# Metabolites annotated in human plasma from Parkinson's disease patients and healthy controls by negative-mode LC-MS

Fasting blood plasma was collected from people with Parkinson's disease and from healthy controls. It was profiled by untargeted reverse-phase liquid chromatography–mass spectrometry in negative ion mode. Compounds were annotated by matching to spectral databases. This list covers both groups together, and medication status at sampling was not recorded.

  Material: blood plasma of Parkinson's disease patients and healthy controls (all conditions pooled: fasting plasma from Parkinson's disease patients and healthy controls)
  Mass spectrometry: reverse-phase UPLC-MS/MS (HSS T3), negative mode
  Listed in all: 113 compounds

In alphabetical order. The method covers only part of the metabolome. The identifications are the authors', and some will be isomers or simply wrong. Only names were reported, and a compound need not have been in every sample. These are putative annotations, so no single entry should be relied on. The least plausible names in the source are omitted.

  1-Methyluric acid
  2-Hydroxy-3-methylbutyric acid
  2-Hydroxy-3-methylpentanoic acid
  2-Hydroxyphenylacetic acid
  2-Oxoglutaric acid
  3-Hydroxyoctanoic acid
  4-Hydroxydecanoylcarnitine
  4-Hydroxyhippuric acid
  4-Hydroxyphenyllactic acid
  4-Methyl-5-carboxyethyl-2-furanpentanoic acid
  4-Methylcatechol sulfate
  4-Pyridoxic acid
  4-Vinylphenol sulfate
  Acetaminophen sulfate
  Androsterone sulfate
  Aspartic acid
  Azelaic acid
  Bilirubin
  CAR 10:1
  CAR 14:2
  CAR 18:1
  CAR 18:2
  CAR 8:0
  Chenodeoxycholic acid
  Cholesterol sulfate
  Coriolic acid
  Cortisone
  Dihomo-gamma-linolenic acid
  Dodecanedioic acid
  Dopamine 3-O-sulfate
  Enterolactone glucuronide
  EPA
  FA 20:1
  FA 22:5
  FA 22:6
  gamma-Glu-Gly
  gamma-Glu-Leu
  gamma-Tocopherol
  Glu-Thr
  Gluconic acid
  Glutamine
  Glutaric acid
  Glycochenodeoxycholic acid
  Glycocholic acid
  Heptadecanoic acid
  Hexadecanedioic acid
  Indoxyl sulfate
  Isocitric acid
  Ketoleucine
  Lithocholic acid
  LPC 14:0
  LPC 15:0
  LPC 16:0
  LPC 16:1
  LPC 17:0
  LPC 18:2
  LPC 18:3
  LPC 20:2
  LPC 20:3
  LPC 20:4
  LPC 20:5
  LPC 22:4
  LPC 22:5
  LPC 22:6
  LPC O-16:0
  LPC O-16:1
  LPC P-16:0
  LPE 16:1
  LPE 18:0
  LPE 18:1
  LPE 18:2
  LPE 20:4
  LPE 22:6
  LPE P-16:0
  LPE P-18:1
  LPI 16:0
  Lysine
  N-Acetylalanine
  N-Acetylleucine
  N-Acetylphenylalanine
  N-Acetylserine
  N-Acetyltryptophan
  N-Acetylvaline
  Nonadecanoic acid
  Ornithine
  Orotic acid
  Palmitic acid
  Palmitoleic acid
  Palmitoylethanolamide
  Pantothenic acid
  PC O-16:0/20:4
  PC P-16:0/20:4
  PE 16:0_22:6
  PE 20:4/P-16:0
  PE P-18:0/22:6
  PE P-18:1/20:4
  Phenol sulfate
  Phenylacetylglutamine
  Phenylalanine
  Pregnenolone sulfate
  Pseudouridine
  Pyroglutamic acid
  Sebacic acid
  SM 16:1;O2/18:1
  Suberic acid
  Succinic acid
  Sulfate
  Tauroursodeoxycholic acid
  Tryptophan
  Tyrosine
  Ursodeoxycholic acid
  Valine
  Xanthine

Many of the annotations are lysophospholipids, acylcarnitines, free fatty acids and bile acids, along with sulfated compounds from the gut microbiota such as indoxyl sulfate and phenol sulfate. Acetaminophen sulfate points to recent paracetamol use. Dopamine 3-O-sulfate can come from levodopa therapy, so its detection may reflect treatment rather than disease.